## Bile acids and long-chain fatty acids in feces of young breastfed human infants

Stool was collected from infants under 16 weeks of age who were exclusively breastfed, born vaginally, at increased risk of allergy because of family history, and who did not develop allergy during their first year. A targeted LC-MS assay in negative mode measured bile acids and long-chain fatty acids. Bile acids are made in the liver as primary forms (cholic and chenodeoxycholic acid), conjugated to glycine or taurine, and then deconjugated and chemically modified by gut bacteria.

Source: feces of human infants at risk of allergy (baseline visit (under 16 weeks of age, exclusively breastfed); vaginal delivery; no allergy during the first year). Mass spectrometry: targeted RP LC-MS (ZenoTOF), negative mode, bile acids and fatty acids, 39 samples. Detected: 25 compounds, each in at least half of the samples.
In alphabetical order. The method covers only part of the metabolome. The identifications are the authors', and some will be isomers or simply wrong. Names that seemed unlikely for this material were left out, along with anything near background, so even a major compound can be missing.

| Molecule | Seen in |
| --- | --- |
| 3-Oxocholic acid | 39/39 |
| 7-Ketodeoxycholic acid | 39/39 |
| 7-Ketolithocholic acid | 39/39 |
| 7alpha-Hydroxy-3-oxo-5beta-cholan-24-oic acid | 39/39 |
| Allocholic acid | 39/39 |
| alpha-Linolenic acid | 39/39 |
| Arachidonic acid | 39/39 |
| Chenodeoxycholic acid | 39/39 |
| Cholic acid | 39/39 |
| Dihomo-gamma-linolenic acid | 39/39 |
| Docosahexaenoic acid | 39/39 |
| Docosapentaenoic acid | 39/39 |
| EPA | 39/39 |
| Glycochenodeoxycholic acid | 36/39 |
| Glycocholic acid | 38/39 |
| Hyocholic acid | 39/39 |
| Linoleic acid | 39/39 |
| Mead acid | 37/39 |
| Oleic acid | 39/39 |
| Palmitic acid | 39/39 |
| Taurochenodeoxycholic acid | 39/39 |
| Taurocholic acid | 39/39 |
| Taurohyocholic acid | 35/39 |
| Taurolithocholic acid 3-sulfate | 23/39 |
| Tauroursodeoxycholic acid | 20/39 |

Many of the bile acids detected are primary bile acids and their glycine and taurine conjugates, alongside less common forms such as allocholic and hyocholic acid and some keto derivatives. The fatty acids include polyunsaturated ones such as docosahexaenoic, arachidonic and eicosapentaenoic acid as well as palmitic, oleic and linoleic acid.